**Flavonol O-Hex-dHex O-Hex**

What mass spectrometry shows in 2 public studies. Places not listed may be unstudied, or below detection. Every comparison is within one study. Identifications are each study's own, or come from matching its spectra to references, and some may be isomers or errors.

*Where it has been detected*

- tea infusion (Camellia sinensis) — 1 study
- leaf (Epimedium brevicornu with Aspergillus cristatus) — 1 study

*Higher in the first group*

- Epimedium brevicornu leaf material for solid-state fermentation; after vs before solid-state fermentation with Aspergillus cristatus: 37× (n=3)